Small molecules in the intestine of C57BL/6 mice (untargeted LC-MS, negative ion mode)

Intestinal tissue was taken from control C57BL/6 mice in a study of LPS-induced sepsis and its treatment with berberine. Tissue was extracted with cold methanol and profiled by untargeted reverse-phase liquid chromatography–mass spectrometry in negative ion mode. The intestinal segment sampled is not specified.

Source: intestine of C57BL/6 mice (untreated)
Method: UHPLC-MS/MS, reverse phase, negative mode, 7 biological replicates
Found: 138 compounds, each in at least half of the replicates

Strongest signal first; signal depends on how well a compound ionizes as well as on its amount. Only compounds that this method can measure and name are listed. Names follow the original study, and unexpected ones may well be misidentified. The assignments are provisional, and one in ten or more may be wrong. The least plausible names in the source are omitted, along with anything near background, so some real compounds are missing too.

| rank | molecule |
| --- | --- |
| 1 | Cholic acid |
| 2 | Arachidonic acid |
| 3 | Deoxycholic acid |
| 4 | beta-Muricholic acid |
| 5 | Daidzein 4'-sulfate |
| 6 | Xanthine |
| 7 | FA 22:6 |
| 8 | Gluconic acid |
| 9 | FA 18:2;O |
| 10 | 3-Oxocholic acid |
| 11 | Dihomo-gamma-linolenic acid |
| 12 | Inosine |
| 13 | Deoxyinosine |
| 14 | 3-(3-Hydroxyphenyl)propanoic acid |
| 15 | Tyrosine |
| 16 | LPC 16:0 |
| 17 | LPE 16:0 |
| 18 | FA 18:2;O2 |
| 19 | Citric acid |
| 20 | N-Acetylglutamic acid |
| 21 | N-Acetylneuraminic acid |
| 22 | 3-Hydroxy-3-methylglutaric acid |
| 23 | EPA |
| 24 | FA 22:4 |
| 25 | 12-Ketolithocholic acid |
| 26 | FA 22:5 |
| 27 | Fructose |
| 28 | Palmitoleic acid |
| 29 | LPC 18:2 |
| 30 | Uric acid |
| 31 | Uridine |
| 32 | Glucuronic acid |
| 33 | dTMP |
| 34 | Azelaic acid |
| 35 | Deoxyguanosine |
| 36 | p-Cresol sulfate |
| 37 | Deoxyuridine |
| 38 | Lithocholic acid |
| 39 | Thymidine |
| 40 | LPE 18:2 |
| 41 | 4-Pyridoxic acid |
| 42 | Xanthosine |
| 43 | 9,10-DiHOME |
| 44 | CAR 12:0 |
| 45 | LPC 18:1 |
| 46 | N-Acetylleucine |
| 47 | Gly-Leu |
| 48 | Pseudouridine |
| 49 | Glycerophosphoglycerol |
| 50 | 7-Ketolithocholic acid |
| 51 | N-Acetylaspartic acid |
| 52 | CAR 14:1 |
| 53 | Hydroxyphenyllactic acid |
| 54 | Leu-Val |
| 55 | gamma-Glu-Ile |
| 56 | N-Acetylphenylalanine |
| 57 | Glu-Val |
| 58 | N-Acetylmethionine |
| 59 | Leu-Ile |
| 60 | LPE P-16:0 |
| 61 | Enterolactone |
| 62 | Hexadecanedioic acid |
| 63 | Glycocholic acid |
| 64 | dAMP |
| 65 | Val-Val |
| 66 | N-Acetyltryptophan |
| 67 | Ile-Gly |
| 68 | N-Acetylvaline |
| 69 | Ala-Glu |
| 70 | FA 17:1 |
| 71 | LPE 20:4 |
| 72 | Thr-Glu |
| 73 | Phe-Asp |
| 74 | Gly-Phe |
| 75 | LPE P-18:1 |
| 76 | N-Acetylasparagine |
| 77 | UMP |
| 78 | dCMP |
| 79 | Orotic acid |
| 80 | Taurolithocholic acid |
| 81 | N-Glycolylneuraminic acid |
| 82 | Tyr-Pro |
| 83 | 3-Hydroxymyristic acid |
| 84 | Pro-Asp |
| 85 | Phe-His |
| 86 | Gly-Met |
| 87 | Xanthurenic acid |
| 88 | PE P-18:0 |
| 89 | FA 22:2 |
| 90 | Glucaric acid |
| 91 | Dihydrouridine |
| 92 | Tyr-Leu |
| 93 | Heptadecanoic acid |
| 94 | Phenol sulfate |
| 95 | Ser-Phe |
| 96 | Gly-Thr |
| 97 | 1-Methylguanosine |
| 98 | Phe-Asn |
| 99 | 3-Oxo-7-hydroxychol-4-enoic acid |
| 100 | N-Acetyltyrosine |
| 101 | Fructose 6-phosphate |
| 102 | Glycerophosphoinositol |
| 103 | LPE 22:6 |
| 104 | N-Formylmethionine |
| 105 | LPE 20:3 |
| 106 | Ile-Arg |
| 107 | Ala-Phe |
| 108 | N-Acetylornithine |
| 109 | Carbamoylaspartic acid |
| 110 | Hippuric acid |
| 111 | Ala-Ala |
| 112 | Pro-Ala |
| 113 | dUMP |
| 114 | Trp-Ile |
| 115 | 4-Hydroxyphenylpyruvic acid |
| 116 | LPE 22:4 |
| 117 | Trp-Pro |
| 118 | Gln-Tyr |
| 119 | Ser-Gly |
| 120 | Ribose 5-phosphate |
| 121 | GMP |
| 122 | Lys-Val |
| 123 | His-Ala |
| 124 | Methionine glutamate |
| 125 | N-Palmitoylglycine |
| 126 | Met-Asp |
| 127 | Arg-Val |
| 128 | Lys-Gly |
| 129 | Met-Leu |
| 130 | Ser-Ser |
| 131 | gamma-Glu-Cys |
| 132 | Tyr-Tyr |
| 133 | Phenylacetylglutamine |
| 134 | Tyr-Lys |
| 135 | Trp-Asn |
| 136 | Lys-Thr |
| 137 | Lys-Ser |
| 138 | cAMP |

Bile acids lead the list, including primary cholic and beta-muricholic acids and the bacterially produced secondary bile acid deoxycholic acid. Microbial and dietary products such as p-cresol sulfate, 3-(3-hydroxyphenyl)propanoic acid, enterolactone and daidzein 4'-sulfate also appear, so gut contents and microbiota likely contribute alongside the tissue itself.